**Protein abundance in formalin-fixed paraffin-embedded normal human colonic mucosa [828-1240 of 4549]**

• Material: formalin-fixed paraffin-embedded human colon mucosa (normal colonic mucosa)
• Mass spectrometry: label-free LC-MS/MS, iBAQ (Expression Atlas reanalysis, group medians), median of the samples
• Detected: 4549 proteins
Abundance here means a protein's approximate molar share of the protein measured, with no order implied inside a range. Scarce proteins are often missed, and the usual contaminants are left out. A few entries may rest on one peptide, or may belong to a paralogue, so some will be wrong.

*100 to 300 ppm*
gene,protein_id,name
ACAT2,Q9BWD1,"Acetyl-CoA acetyltransferase, cytosolic"
ACSL5,Q9ULC5,Long-chain-fatty-acid--CoA ligase 5
ASAH1,Q13510,Acid ceramidase
BANF1,O75531,Barrier-to-autointegration factor
BAX,Q07812,Apoptosis regulator BAX
CACYBP,Q9HB71,Calcyclin-binding protein
CASP1,P29466,Caspase-1
CD74,P04233,HLA class II histocompatibility antigen gamma chain
CMAS,Q8NFW8,N-acylneuraminate cytidylyltransferase
CNPY2,Q9Y2B0,Protein canopy homolog 2
COPE,O14579,Coatomer subunit epsilon
CPT1A,P50416,"Carnitine O-palmitoyltransferase 1, liver isoform"
CYB5A,P00167,Cytochrome b5
DDX5,P17844,Probable ATP-dependent RNA helicase DDX5
DPY30,Q9C005,Protein dpy-30 homolog
EIF3D,O15371,Eukaryotic translation initiation factor 3 subunit D
ELOC,Q15369,Elongin-C
EMD,P50402,Emerin
EPB41L2,O43491,Band 4.1-like protein 2
FARSA,Q9Y285,Phenylalanine--tRNA ligase alpha subunit
GALM,Q96C23,Galactose mutarotase
GET3,O43681,ATPase GET3
GOLM1,Q8NBJ4,Golgi membrane protein 1
GPD1L,Q8N335,Glycerol-3-phosphate dehydrogenase 1-like protein
HM13,Q8TCT9,Signal peptide peptidase
HMGCL,P35914,"Hydroxymethylglutaryl-CoA lyase, mitochondrial"
HSPA4,P34932,Heat shock 70 kDa protein 4
ILK,Q13418,Scaffold protein ILK
IST1,P53990,IST1 homolog
LAMP1,P11279,Lysosome-associated membrane glycoprotein 1
LAMTOR3,Q9UHA4,Ragulator complex protein LAMTOR3
LBR,Q14739,Delta(14)-sterol reductase LBR
LGALS3BP,Q08380,Galectin-3-binding protein
LTA4H,P09960,Leukotriene A-4 hydrolase
LYZ,P61626,Lysozyme C
MAGT1,Q9H0U3,Dolichyl-diphosphooligosaccharide--protein glycosyltransferase subunit MAGT1
MAOB,P27338,Amine oxidase [flavin-containing] B
MAP4,P27816,Microtubule-associated protein 4
NAPA,P54920,Alpha-soluble NSF attachment protein
NDUFA12,Q9UI09,NADH dehydrogenase [ubiquinone] 1 alpha subcomplex subunit 12
NDUFA9,Q16795,"NADH dehydrogenase [ubiquinone] 1 alpha subcomplex subunit 9, mitochondrial"
NDUFB9,Q9Y6M9,NADH dehydrogenase [ubiquinone] 1 beta subcomplex subunit 9
NME3,Q13232,Nucleoside diphosphate kinase 3
NNT,Q13423,"NAD(P) transhydrogenase, mitochondrial"
NOP56,O00567,Nucleolar protein 56
NSFL1C,Q9UNZ2,NSFL1 cofactor p47
OLA1,Q9NTK5,Obg-like ATPase 1
PAFAH1B2,P68402,Platelet-activating factor acetylhydrolase IB subunit alpha2
PCNA,P12004,Proliferating cell nuclear antigen
PDLIM7,Q9NR12,PDZ and LIM domain protein 7
PGM5,Q15124,Phosphoglucomutase-like protein 5
PLD3,Q8IV08,5'-3' exonuclease PLD3
PLIN3,O60664,Perilipin-3
PRPS2,P11908,Ribose-phosphate pyrophosphokinase 2
PSMC3,P17980,26S proteasome regulatory subunit 6A
PSMD13,Q9UNM6,26S proteasome non-ATPase regulatory subunit 13
PSME3,P61289,Proteasome activator complex subunit 3
PSPC1,Q8WXF1,Paraspeckle component 1
PURA,Q00577,Transcriptional activator protein Pur-alpha
RAB27A,P51159,Ras-related protein Rab-27A
RAB5B,P61020,Ras-related protein Rab-5B
RARS1,P54136,"Arginine--tRNA ligase, cytoplasmic"
RBM8A,Q9Y5S9,RNA-binding protein 8A
RTRAF,Q9Y224,"RNA transcription, translation and transport factor protein"
SARS1,P49591,"Serine--tRNA ligase, cytoplasmic"
SLC12A2,P55011,Solute carrier family 12 member 2
SLC25A6,P12236,ADP/ATP translocase 3
SPCS2,Q15005,Signal peptidase complex subunit 2
SRSF10,O75494,Serine/arginine-rich splicing factor 10
SUCLA2,Q9P2R7,"Succinate--CoA ligase [ADP-forming] subunit beta, mitochondrial"
TGM2,P21980,Protein-glutamine gamma-glutamyltransferase 2
USO1,O60763,General vesicular transport factor p115
USP5,P45974,Ubiquitin carboxyl-terminal hydrolase 5

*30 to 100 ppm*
symbol,accession,protein
A1BG,P04217,Alpha-1B-glycoprotein
AARS1,P49588,"Alanine--tRNA ligase, cytoplasmic"
ACAA1,P09110,"3-ketoacyl-CoA thiolase, peroxisomal"
ACO1,P21399,Cytoplasmic aconitate hydratase
ACSS2,Q9NR19,"Acetyl-coenzyme A synthetase, cytoplasmic"
ACTR1A,P61163,Alpha-centractin
ADSS2,P30520,Adenylosuccinate synthetase isozyme 2
AFG3L2,Q9Y4W6,Mitochondrial inner membrane m-AAA protease component AFG3L2
AHCYL2,Q96HN2,Adenosylhomocysteinase 3
AHSG,P02765,Alpha-2-HS-glycoprotein
AIMP1,Q12904,Aminoacyl tRNA synthase complex-interacting multifunctional protein 1
ALDH7A1,P49419,Alpha-aminoadipic semialdehyde dehydrogenase
ALDOC,P09972,Fructose-bisphosphate aldolase C
ALOX5AP,P20292,Arachidonate 5-lipoxygenase-activating protein
ANP32E,Q9BTT0,Acidic leucine-rich nuclear phosphoprotein 32 family member E
AP1B1,Q10567,AP-1 complex subunit beta-1
AP1G1,O43747,AP-1 complex subunit gamma-1
AP1M2,Q9Y6Q5,AP-1 complex subunit mu-2
AP2A1,O95782,AP-2 complex subunit alpha-1
AP2M1,Q96CW1,AP-2 complex subunit mu
AP2S1,P53680,AP-2 complex subunit sigma
AP3S1,Q92572,AP-3 complex subunit sigma-1
APEH,P13798,Acylamino-acid-releasing enzyme
API5,Q9BZZ5,Apoptosis inhibitor 5
APOA4,P06727,Apolipoprotein A-IV
APOBR,Q0VD83,Apolipoprotein B receptor
APOD,P05090,Apolipoprotein D
ARFIP1,P53367,Arfaptin-1
ARL8A,Q96BM9,ADP-ribosylation factor-like protein 8A
ARPC1A,Q92747,Actin-related protein 2/3 complex subunit 1A
ATP1B3,P54709,Sodium/potassium-transporting ATPase subunit beta-3
ATP2A3,Q93084,Sarcoplasmic/endoplasmic reticulum calcium ATPase 3
ATP6V1E1,P36543,V-type proton ATPase subunit E 1
BDH2,Q9BUT1,Dehydrogenase/reductase SDR family member 6
BPNT1,O95861,"3'(2'),5'-bisphosphate nucleotidase 1"
BTF3L4,Q96K17,Transcription factor BTF3 homolog 4
BZW1,Q7L1Q6,eIF5-mimic protein 2
C1QB,ENSG00000173369,
CAMK2D,Q13557,Calcium/calmodulin-dependent protein kinase type II subunit delta
CAPRIN1,Q14444,Caprin-1
CARHSP1,Q9Y2V2,Calcium-regulated heat-stable protein 1
CAST,ENSG00000153113,
CAVIN3,Q969G5,Caveolae-associated protein 3
CCAR2,Q8N163,Cell cycle and apoptosis regulator protein 2
CD44,P16070,CD44 antigen
CD47,Q08722,Leukocyte surface antigen CD47
CD59,P13987,CD59 glycoprotein
CD99,P14209,CD99 antigen
CDK1,P06493,Cyclin-dependent kinase 1
CEACAM5,P06731,Cell adhesion molecule CEACAM5
CHMP4B,Q9H444,Charged multivesicular body protein 4b
CIRBP,Q14011,Cold-inducible RNA-binding protein
CISD1,Q9NZ45,CDGSH iron-sulfur domain-containing protein 1
CLC,Q05315,Galectin-10
CLINT1,Q14677,Clathrin interactor 1
CLU,P10909,Clusterin
CNN3,Q15417,Calponin-3
CORO1C,Q9ULV4,Coronin-1C
COX7A2L,O14548,"Cytochrome c oxidase subunit 7A2-like, mitochondrial"
CPNE1,Q99829,Copine-1
CPPED1,Q9BRF8,Serine/threonine-protein phosphatase CPPED1
CPSF6,Q16630,Cleavage and polyadenylation specificity factor subunit 6
CPT2,P23786,"Carnitine O-palmitoyltransferase 2, mitochondrial"
CRIP2,P52943,Cysteine-rich protein 2
CRYAB,P02511,Alpha-crystallin B chain
CRYL1,Q9Y2S2,Lambda-crystallin homolog
CSE1L,P55060,Exportin-2
CTSA,P10619,Lysosomal protective protein
CYB5R1,Q9UHQ9,NADH-cytochrome b5 reductase 1
CYC1,P08574,"Cytochrome c1, heme protein, mitochondrial"
CYRIB,Q9NUQ9,CYFIP-related Rac1 interactor B
DDB1,Q16531,DNA damage-binding protein 1
DDX6,P26196,Probable ATP-dependent RNA helicase DDX6
DEK,P35659,Protein DEK
DHRS7,Q9Y394,Dehydrogenase/reductase SDR family member 7
DIABLO,Q9NR28,Diablo IAP-binding mitochondrial protein
DNAJB1,P25685,DnaJ homolog subfamily B member 1
DNAJB11,Q9UBS4,DnaJ homolog subfamily B member 11
DNAJC3,Q13217,DnaJ homolog subfamily C member 3
DNAJC9,Q8WXX5,DnaJ homolog subfamily C member 9
DPM1,O60762,Dolichol-phosphate mannosyltransferase subunit 1
DPM3,Q9P2X0,Dolichol-phosphate mannosyltransferase subunit 3
DPYSL3,Q14195,Dihydropyrimidinase-related protein 3
DR1,Q01658,Protein Dr1
DSG2,Q14126,Desmoglein-2
DTYMK,P23919,Thymidylate kinase
DYNLL2,Q96FJ2,"Dynein light chain 2, cytoplasmic"
ECHDC1,Q9NTX5,Ethylmalonyl-CoA decarboxylase
EDF1,O60869,Endothelial differentiation-related factor 1
EHD1,Q9H4M9,EH domain-containing protein 1
EIF1AX,P47813,"Eukaryotic translation initiation factor 1A, X-chromosomal"
EIF2S2,P20042,Eukaryotic translation initiation factor 2 subunit 2
EIF2S3,P41091,Eukaryotic translation initiation factor 2 subunit 3
EIF3B,P55884,Eukaryotic translation initiation factor 3 subunit B
EIF3H,O15372,Eukaryotic translation initiation factor 3 subunit H
EIF3J,O75822,Eukaryotic translation initiation factor 3 subunit J
EIF4A2,Q14240,Eukaryotic initiation factor 4A-II
EIF4B,P23588,Eukaryotic translation initiation factor 4B
EIF4G1,Q04637,Eukaryotic translation initiation factor 4 gamma 1
EIF5,P55010,Eukaryotic translation initiation factor 5
EML2,O95834,Echinoderm microtubule-associated protein-like 2
EML4,Q9HC35,Echinoderm microtubule-associated protein-like 4
EPHX1,P07099,Epoxide hydrolase 1
EPRS1,P07814,Bifunctional glutamate/proline--tRNA ligase
ERO1A,Q96HE7,ERO1-like protein alpha
ESYT1,Q9BSJ8,Extended synaptotagmin-1
ETF1,P62495,Eukaryotic peptide chain release factor subunit 1
F11R,Q9Y624,Junctional adhesion molecule A
FABP2,P12104,"Fatty acid-binding protein, intestinal"
FAM3C,Q92520,Protein FAM3C
FDPS,P14324,Farnesyl pyrophosphate synthase
FERMT3,Q86UX7,Fermitin family homolog 3
FKBP4,Q02790,Peptidyl-prolyl cis-trans isomerase FKBP4
FLOT2,Q14254,Flotillin-2
FN1,P02751,Fibronectin
FSCN1,Q16658,Fascin
G3BP1,Q13283,Ras GTPase-activating protein-binding protein 1
G6PD,P11413,Glucose-6-phosphate 1-dehydrogenase
GALK1,P51570,Galactokinase
GC,P02774,Vitamin D-binding protein
GCA,P28676,Grancalcin
GDI1,P31150,Rab GDP dissociation inhibitor alpha
GGH,Q92820,Gamma-glutamyl hydrolase
GHITM,Q9H3K2,Growth hormone-inducible transmembrane protein
GIPC1,O14908,PDZ domain-containing protein GIPC1
GLRX3,O76003,Glutaredoxin-3
GM2A,P17900,Ganglioside GM2 activator
GMPPA,Q96IJ6,Mannose-1-phosphate guanylyltransferase regulatory subunit alpha
GMPPB,Q9Y5P6,Mannose-1-phosphate guanylyltransferase catalytic subunit beta
GNAI3,P08754,Guanine nucleotide-binding protein G(i) subunit alpha-3
GNG2,P59768,Guanine nucleotide-binding protein G(I)/G(S)/G(O) subunit gamma-2
GPD2,P43304,"Glycerol-3-phosphate dehydrogenase, mitochondrial"
GSTM3,P21266,Glutathione S-transferase Mu 3
GTF2I,P78347,General transcription factor II-I
GUSB,P08236,Beta-glucuronidase
H1-2,P16403,Histone H1.2
HACD3,Q9P035,Very-long-chain (3R)-3-hydroxyacyl-CoA dehydratase 3
HCLS1,P14317,Hematopoietic lineage cell-specific protein
HDHD3,Q9BSH5,Haloacid dehalogenase-like hydrolase domain-containing protein 3
HDHD5,Q9BXW7,Haloacid dehalogenase-like hydrolase domain-containing 5
HEBP1,Q9NRV9,Heme-binding protein 1
HEBP2,Q9Y5Z4,Heme-binding protein 2
HEXA,P06865,Beta-hexosaminidase subunit alpha
HEXB,P07686,Beta-hexosaminidase subunit beta
HIBADH,P31937,"3-hydroxyisobutyrate dehydrogenase, mitochondrial"
HMGB3,O15347,High mobility group protein B3
HRG,P04196,Histidine-rich glycoprotein
HSDL2,Q6YN16,Hydroxysteroid dehydrogenase-like protein 2
HSPA2,P54652,Heat shock-related 70 kDa protein 2
HTATIP2,Q9BUP3,Protein HTATIP2
IARS2,Q9NSE4,"Isoleucine--tRNA ligase, mitochondrial"
IQGAP2,Q13576,Ras GTPase-activating-like protein IQGAP2
ISOC1,Q96CN7,Isochorismatase domain-containing protein 1
ITGA6,P23229,Integrin alpha-6
IVD,P26440,"Isovaleryl-CoA dehydrogenase, mitochondrial"
JPT1,Q9UK76,Jupiter microtubule associated homolog 1
JPT2,Q9H910,Jupiter microtubule associated homolog 2
KIF5B,P33176,Kinesin-1 heavy chain
LAD1,O00515,Ladinin-1
LAMP2,P13473,Lysosome-associated membrane glycoprotein 2
LAMTOR1,Q6IAA8,Ragulator complex protein LAMTOR1
LETM1,O95202,Mitochondrial proton/calcium exchanger protein
LONP1,P36776,"Lon protease homolog, mitochondrial"
LRRC47,Q8N1G4,Leucine-rich repeat-containing protein 47
LSM4,Q9Y4Z0,U6 snRNA-associated Sm-like protein LSm4
LUC7L2,Q9Y383,Putative RNA-binding protein Luc7-like 2
LXN,Q9BS40,Latexin
LYPLA1,O75608,Acyl-protein thioesterase 1
MACROH2A2,Q9P0M6,Core histone macro-H2A.2
MAP2K2,P36507,Dual specificity mitogen-activated protein kinase kinase 2
MAVS,Q7Z434,Mitochondrial antiviral-signaling protein
MISP,Q8IVT2,Mitotic interactor and substrate of PLK1
MOB1A,Q9H8S9,MOB kinase activator 1A
MRPL11,Q9Y3B7,Large ribosomal subunit protein uL11m
MRPL14,Q6P1L8,Large ribosomal subunit protein uL14m
MRPL18,Q9H0U6,Large ribosomal subunit protein uL18m
MRPL19,P49406,Large ribosomal subunit protein bL19m
MRPL43,Q8N983,Large ribosomal subunit protein mL43
MRPS22,P82650,Small ribosomal subunit protein mS22
MRPS28,Q9Y2Q9,Small ribosomal subunit protein bS1m
MT-CO1,P00395,Cytochrome c oxidase subunit 1
MT-CYB,P00156,Cytochrome b
MTAP,Q13126,S-methyl-5'-thioadenosine phosphorylase
MTDH,Q86UE4,Protein LYRIC
MYADM,Q96S97,Myeloid-associated differentiation marker
MYCBP,Q99417,c-Myc-binding protein
MYLK,Q15746,"Myosin light chain kinase, smooth muscle"
MYO1A,Q9UBC5,Unconventional myosin-Ia
NAP1L1,P55209,Nucleosome assembly protein 1-like 1
NASP,P49321,Nuclear autoantigenic sperm protein
NAT10,Q9H0A0,RNA cytidine acetyltransferase
NAXE,Q8NCW5,NAD(P)H-hydrate epimerase
NDUFA11,Q86Y39,NADH dehydrogenase [ubiquinone] 1 alpha subcomplex subunit 11
NDUFA7,O95182,NADH dehydrogenase [ubiquinone] 1 alpha subcomplex subunit 7
NDUFB10,O96000,NADH dehydrogenase [ubiquinone] 1 beta subcomplex subunit 10
NDUFB5,O43674,"NADH dehydrogenase [ubiquinone] 1 beta subcomplex subunit 5, mitochondrial"
NDUFB8,O95169,"NADH dehydrogenase [ubiquinone] 1 beta subcomplex subunit 8, mitochondrial"
NDUFS4,O43181,"NADH dehydrogenase [ubiquinone] iron-sulfur protein 4, mitochondrial"
NDUFS5,O43920,NADH dehydrogenase [ubiquinone] iron-sulfur protein 5
NDUFS8,O00217,"NADH dehydrogenase [ubiquinone] iron-sulfur protein 8, mitochondrial"
NIPSNAP1,Q9BPW8,Protein NipSnap homolog 1
NIT1,Q86X76,Deaminated glutathione amidase
NIT2,Q9NQR4,Omega-amidase NIT2
NRAS,P01111,GTPase NRas
NTPCR,Q9BSD7,Cancer-related nucleoside-triphosphatase
NUDC,Q9Y266,Nuclear migration protein nudC
NUDT21,O43809,Cleavage and polyadenylation specificity factor subunit 5
NUDT5,Q9UKK9,ADP-sugar pyrophosphatase
NUMA1,Q14980,Nuclear mitotic apparatus protein 1
NUTF2,P61970,Nuclear transport factor 2
OCIAD1,Q9NX40,OCIA domain-containing protein 1
OSTF1,Q92882,Osteoclast-stimulating factor 1
OXSR1,O95747,Serine/threonine-protein kinase OSR1
PACSIN2,Q9UNF0,Protein kinase C and casein kinase substrate in neurons protein 2
PADI2,Q9Y2J8,Protein-arginine deiminase type-2
PARP1,P09874,Poly [ADP-ribose] polymerase 1
PARVA,Q9NVD7,Alpha-parvin
PAXX,Q9BUH6,Protein PAXX
PCCA,P05165,"Propionyl-CoA carboxylase alpha chain, mitochondrial"
PCYOX1,Q9UHG3,Prenylcysteine oxidase 1
PDCD10,Q9BUL8,Programmed cell death protein 10
PDCD5,O14737,Programmed cell death protein 5
PDXK,O00764,Pyridoxal kinase
PFDN1,O60925,Prefoldin subunit 1
PFDN2,Q9UHV9,Prefoldin subunit 2
PFKP,Q01813,"ATP-dependent 6-phosphofructokinase, platelet type"
PFN2,P35080,Profilin-2
PGM2,Q96G03,Phosphopentomutase
PICALM,Q13492,Phosphatidylinositol-binding clathrin assembly protein
PLGRKT,Q9HBL7,Plasminogen receptor (KT)
PLPBP,O94903,Pyridoxal phosphate homeostasis protein
PMM2,O15305,Phosphomannomutase 2
PPCS,Q9HAB8,Phosphopantothenate--cysteine ligase
PPIH,O43447,Peptidyl-prolyl cis-trans isomerase H
PPP1R7,Q15435,Protein phosphatase 1 regulatory subunit 7
PPP2CA,P67775,Serine/threonine-protein phosphatase 2A catalytic subunit alpha isoform
PREP,P48147,Prolyl endopeptidase
PRKACB,P22694,cAMP-dependent protein kinase catalytic subunit beta
PRKAR1A,P10644,cAMP-dependent protein kinase type I-alpha regulatory subunit
PRKDC,P78527,DNA-dependent protein kinase catalytic subunit
PRMT1,Q99873,Protein arginine N-methyltransferase 1
PRPF19,Q9UMS4,Pre-mRNA-processing factor 19
PRPH,P41219,Peripherin
PRR15,Q8IV56,Proline-rich protein 15
PRRC1,Q96M27,Protein PRRC1
PRXL2A,Q9BRX8,Peroxiredoxin-like 2A
PSMB5,P28074,Proteasome subunit beta type-5
PSMD14,O00487,26S proteasome non-ATPase regulatory subunit 14
PSMD2,Q13200,26S proteasome non-ATPase regulatory subunit 2
PSMD3,O43242,26S proteasome non-ATPase regulatory subunit 3
PSMD4,P55036,26S proteasome non-ATPase regulatory subunit 4
PSMD6,Q15008,26S proteasome non-ATPase regulatory subunit 6
PSMD8,P48556,26S proteasome non-ATPase regulatory subunit 8
PTGES2,Q9H7Z7,Prostaglandin E synthase 2
PTPA,Q15257,Serine/threonine-protein phosphatase 2A activator
QDPR,P09417,Dihydropteridine reductase
RAB18,Q9NP72,Ras-related protein Rab-18
RAB21,Q9UL25,Ras-related protein Rab-21
RAB5A,P20339,Ras-related protein Rab-5A
RAB8A,P61006,Ras-related protein Rab-8A
RAC2,P15153,Ras-related C3 botulinum toxin substrate 2
RAD23A,P54725,UV excision repair protein RAD23 homolog A
RAP2B,P61225,Ras-related protein Rap-2b
RBBP7,Q16576,Histone-binding protein RBBP7
RBM39,Q14498,RNA-binding protein 39
RCC1,P18754,Regulator of chromosome condensation
RER1,O15258,Protein RER1
RNASET2,O00584,Ribonuclease T2
RPL37A,P61513,Large ribosomal subunit protein eL43
RPRD1B,Q9NQG5,Regulation of nuclear pre-mRNA domain-containing protein 1B
SCARB2,Q14108,Lysosome membrane protein 2
SEC31A,O94979,Protein transport protein Sec31A
SERPING1,P05155,Plasma protease C1 inhibitor
SF3B1,O75533,Splicing factor 3B subunit 1
SF3B2,Q13435,Splicing factor 3B subunit 2
SF3B3,Q15393,Splicing factor 3B subunit 3
SF3B6,Q9Y3B4,Splicing factor 3B subunit 6
SFXN1,Q9H9B4,Sideroflexin-1
SFXN3,Q9BWM7,Sideroflexin-3
SH3GLB1,Q9Y371,Endophilin-B1
SH3GLB2,Q9NR46,Endophilin-B2
SIAE,Q9HAT2,Sialate O-acetylesterase
SKP1,P63208,S-phase kinase-associated protein 1
SLC1A5,Q15758,Neutral amino acid transporter B(0)
SLC25A10,Q9UBX3,Mitochondrial dicarboxylate carrier
SLC2A1,P11166,"Solute carrier family 2, facilitated glucose transporter member 1"
SNAP23,O00161,Synaptosomal-associated protein 23
SNRPB2,P08579,U2 small nuclear ribonucleoprotein B''
SNRPF,P62306,Small nuclear ribonucleoprotein F
SNU13,P55769,NHP2-like protein 1
SNX12,Q9UMY4,Sorting nexin-12
SNX2,O60749,Sorting nexin-2
SRC,P12931,Proto-oncogene tyrosine-protein kinase Src
SRSF5,Q13243,Serine/arginine-rich splicing factor 5
SSB,P05455,Lupus La protein
STARD10,Q9Y365,START domain-containing protein 10
STAT1,P42224,Signal transducer and activator of transcription 1-alpha/beta
STK24,Q9Y6E0,Serine/threonine-protein kinase 24
STX12,Q86Y82,Syntaxin-12
STX7,O15400,Syntaxin-7
SUMO2,P61956,Small ubiquitin-related modifier 2
TARS1,P26639,"Threonine--tRNA ligase 1, cytoplasmic"
TAX1BP3,O14907,Tax1-binding protein 3
TES,Q9UGI8,Testin
TFAM,Q00059,"Transcription factor A, mitochondrial"
TFG,Q92734,Protein TFG
TFRC,P02786,Transferrin receptor protein 1
THY1,P04216,Thy-1 membrane glycoprotein
TMED5,Q9Y3A6,Transmembrane emp24 domain-containing protein 5
TMEM33,P57088,Transmembrane protein 33
TOMM22,Q9NS69,Mitochondrial import receptor subunit TOM22 homolog
TOMM40,O96008,Mitochondrial import receptor subunit TOM40 homolog
TOMM70,O94826,Mitochondrial import receptor subunit TOM70
TP53I11,O14683,Tumor protein p53-inducible protein 11
TPMT,P51580,Thiopurine S-methyltransferase
TPPP3,Q9BW30,Tubulin polymerization-promoting protein family member 3
TRAPPC3,O43617,Trafficking protein particle complex subunit 3
TRIM25,Q14258,E3 ubiquitin/ISG15 ligase TRIM25
TTC38,Q5R3I4,Tetratricopeptide repeat protein 38
TUBB2A,Q13885,Tubulin beta-2A chain
TUBB6,Q9BUF5,Tubulin beta-6 chain
TWF1,Q12792,Twinfilin-1
TXNDC12,O95881,Thioredoxin domain-containing protein 12
TXNL1,O43396,Thioredoxin-like protein 1
TYMP,P19971,Thymidine phosphorylase
UBE2K,P61086,Ubiquitin-conjugating enzyme E2 K
UBE2M,P61081,NEDD8-conjugating enzyme Ubc12
UCHL3,P15374,Ubiquitin carboxyl-terminal hydrolase isozyme L3
UFC1,Q9Y3C8,Ubiquitin-fold modifier-conjugating enzyme 1
UGGT1,Q9NYU2,UDP-glucose:glycoprotein glucosyltransferase 1
USP14,P54578,Ubiquitin carboxyl-terminal hydrolase 14
VASP,P50552,Vasodilator-stimulated phosphoprotein
VIP,P01282,VIP peptides
VPS4B,O75351,Vacuolar protein sorting-associated protein 4B
VTA1,Q9NP79,Vacuolar protein sorting-associated protein VTA1 homolog
VWA5A,O00534,von Willebrand factor A domain-containing protein 5A
WARS1,P23381,"Tryptophan--tRNA ligase, cytoplasmic"
WASF2,Q9Y6W5,Actin-binding protein WASF2
XPNPEP1,Q9NQW7,Xaa-Pro aminopeptidase 1
XPO1,O14980,Exportin-1